**PI 18:0_18:2**

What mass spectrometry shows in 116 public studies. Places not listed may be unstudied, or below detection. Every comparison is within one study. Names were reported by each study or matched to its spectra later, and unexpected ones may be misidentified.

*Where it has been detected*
- blood plasma (Homo sapiens) | 17 studies
- blood serum (Mus musculus) | 13 studies
- blood serum (Homo sapiens) | 11 studies
- liver (Mus musculus) | 7 studies
- heart (Mus musculus) | 6 studies
- breast milk (Homo sapiens) | 4 studies
- embryonic fibroblasts (Mus musculus) | 2 studies
- skin (Mus musculus) | 2 studies
- gastrocnemius muscle (Mus musculus) | 2 studies
- blood plasma (Mus musculus) | 2 studies
- blood serum (Rattus norvegicus) | 2 studies
- blood serum (Sus scrofa) | 2 studies
- wing (Bombyx mori) | 1 study
- seed (Camellia weiningensis) | 1 study
- cultured cells (Candida albicans) | 1 study
- blood plasma (Capra hircus) | 1 study
- subcutaneous adipose tissue (Gallus gallus domesticus) | 1 study
- blood (Homo sapiens) | 1 study
- colostrum (Homo sapiens) | 1 study
- colorectal tumor (Homo sapiens) | 1 study
- breast cancer xenograft (Homo sapiens with Mus musculus) | 1 study
- breast cancer xenograft (Homo sapiens with Mus musculus with Gallus gallus) | 1 study
- NCI-H460 cells (Homo sapiens) | 1 study
- HEC-1-B cells (Homo sapiens) | 1 study
- tear fluid (Homo sapiens) | 1 study
- N/TERT-1 cells (Homo sapiens) | 1 study
- kidney (Homo sapiens) | 1 study
- cortical organoids (Homo sapiens) | 1 study
- saliva (Homo sapiens) | 1 study
- urine (Homo sapiens) | 1 study
- skin (Homo sapiens) | 1 study
- patient-derived xenograft tumor (Homo sapiens with Mus musculus) | 1 study
- breast tumor (Homo sapiens) | 1 study
- leukocytes (Homo sapiens) | 1 study
- meningioma (Homo sapiens) | 1 study
- MCF-7 cells (Homo sapiens) | 1 study
- MDA-MB-231 cells (Homo sapiens) | 1 study
- HepG2 cells (Homo sapiens) | 1 study
- OVCAR-8 cells (Homo sapiens) | 1 study
- 786-O cells (Homo sapiens) | 1 study
- pancreas (Homo sapiens) | 1 study
- breast cancer cell lines (Homo sapiens) | 1 study
- larva (Lysiphlebia japonica) | 1 study
- pupa (Lysiphlebia japonica) | 1 study
- EO771 cells (Mus musculus) | 1 study
- cancer-associated adipocytes (Mus musculus) | 1 study
- bone marrow-derived osteoclasts (Mus musculus) | 1 study
- medial prefrontal cortex (Mus musculus) | 1 study
- skin wound (Mus musculus) | 1 study
- inguinal white adipose tissue (Mus musculus) | 1 study
- tear fluid (Mus musculus) | 1 study
- MSIE cells (Mus musculus) | 1 study
- colon (Mus musculus) | 1 study
- C2C12 cells (Mus musculus) | 1 study
- milk (Mus musculus) | 1 study
- feces (Mus musculus) | 1 study
- colon contents (Mus musculus) | 1 study
- colon contents (Mus musculus with Toxoplasma gondii) | 1 study
- skeletal muscle (Mus musculus) | 1 study
- placenta (Mus musculus) | 1 study
- fetal serum (Mus musculus) | 1 study
- kidney (Mus musculus) | 1 study
- bone marrow-derived megakaryocytes (Mus musculus) | 1 study
- megakaryocytes (Mus musculus) | 1 study
- cerebral cortex (Mus musculus) | 1 study
- hippocampus (Mus musculus) | 1 study
- quadriceps muscle (Mus musculus) | 1 study
- grain (Oryza sativa) | 1 study
- cardiomyocytes (Rattus norvegicus) | 1 study
- blood plasma (Sus scrofa) | 1 study
- backfat (Sus scrofa) | 1 study
- heart (Sus scrofa) | 1 study
- liver (Sus scrofa) | 1 study
- blubber (Tursiops truncatus) | 1 study
- berry (Vitis vinifera) | 1 study

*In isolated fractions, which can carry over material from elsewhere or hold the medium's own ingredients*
- adipocytes, culture medium (Homo sapiens) | 1 study

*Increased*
- blood serum of adult female C57BL/6 mice | 100 g/kg wheat germ extract diet vs control diet (12 weeks) | 2.2× (n=8)
- blood serum of adult female C57BL/6 mice | 150 g/kg wheat germ extract diet vs control diet (12 weeks) | 1.8× (n=8)
- osteoclasts differentiated with RANKL from mouse bone marrow-derived macrophages | Darapladib vs no inhibitor, both during 5 days of RANKL-induced osteoclast differentiation | 1.7× (n=5)
- human primary triple-negative breast cancer patient-derived xenograft tumour tissue | chick CAM engraftment vs ex vivo slice culture, day 9 | 2.9× (n=3)
- colonic contents of female C57BL/6J mice | acute Toxoplasma gondii ME49 infection (day 10) vs PBS-gavaged uninfected | 3.1× (n=6)
- mouse EO771 breast cancer cells | palmitoleic acid (5 µM, 2 days) vs DMSO | 3.3× (n=3)
- human HepG2 hepatoma cells | palmitate (0.25 mM, 24 h) vs untreated | 2.1× (n=3)
- liver of male ICR mice | high-fat diet vs control diet | 2.1× (n=6)
- megakaryocytes from bone marrow of C57BL/6J mice | FSG67 vs DMSO vehicle, both 7 days with thrombopoietin | 2.3× (n=3)
- megakaryocytes from bone marrow of C57BL/6J mice | Triacsin C vs DMSO vehicle, both 7 days with thrombopoietin | 3.9× (n=3)
- human OVCAR-8 ovarian carcinoma cells | MMD knockout vs non-targeting control | 1.9× (n=3)
- whole bodies of the parasitoid wasp Lysiphlebia japonica dissected from cotton-melon aphids | pupae vs 3-day-old larvae | 2× (n=6)

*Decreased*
- colon tissue of mice | pre-IBD (high-fat diet plus antibiotics) vs healthy control | 1.8× (n=6)
- kidneys of 8-month-old female C57BL/6J mice | high-fat diet vs normal control chow | 2× (n=3)
- liver of adult male C57BL/6J mice | high-fat diet vs standard diet, wild type | 1.6× (n=5)
- megakaryocytes from bone marrow of C57BL/6J mice | day 7 thrombopoietin culture vs freshly isolated day 0 | 3.4× (n=3)
- pancreatic tissue from patients with pancreatic ductal adenocarcinoma | PDAC tumor vs non-tumor pancreatic tissue | 2.1× (n=33)